Title: Metabolites in Peyer's patch mucus: jejunum versus duodenum of Bactrian camels (HILIC negative mode)

This comparison sets mucus from jejunal Peyer's patches of healthy Bactrian camels against mucus from duodenal Peyer's patches. The duodenum receives stomach contents, bile and pancreatic secretions first, while the jejunum is the main site of nutrient absorption. Metabolites were measured by untargeted HILIC LC-MS/MS in negative ion mode.

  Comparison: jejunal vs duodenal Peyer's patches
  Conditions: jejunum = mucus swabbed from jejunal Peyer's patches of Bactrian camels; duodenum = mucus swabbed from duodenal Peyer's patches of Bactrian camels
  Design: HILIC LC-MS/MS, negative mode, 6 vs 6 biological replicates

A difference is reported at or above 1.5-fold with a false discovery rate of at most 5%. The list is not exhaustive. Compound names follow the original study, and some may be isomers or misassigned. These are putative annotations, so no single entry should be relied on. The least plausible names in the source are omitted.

Of 114 compounds compared, 4 were higher and 6 lower in “jejunum” than in “duodenum”.

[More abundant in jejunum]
  Argininosuccinic acid | 1500x, 6/6 agree, q=0.02
  N-Acetylalanine | 7.7x, 6/6 agree, q=0.02
  Glutamic acid | 5.5x, 6/6 agree, q=0.04
  Pantothenic acid | 4.2x, 6/6 agree, q=0.04

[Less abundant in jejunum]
  Ala-Ala | 120x, 6/6 agree, q=0.02
  Phosphoethanolamine | 91x, 6/6 agree, q=0.04
  Ala-Val | 51x, 6/6 agree, q=0.008
  Leu-Val | 42x, 6/6 agree, q=0.02
  Asp-Glu | 40x, 6/6 agree, q=0.02
  Gly-Leu | 15x, 6/6 agree, q=0.04

Several short dipeptides and phosphoethanolamine are much lower in jejunal mucus, whereas free glutamate and pantothenic acid are higher. This pattern fits further breakdown of dietary protein along the gut. The very large fold for argininosuccinic acid likely reflects a very low duodenal signal rather than a precise ratio.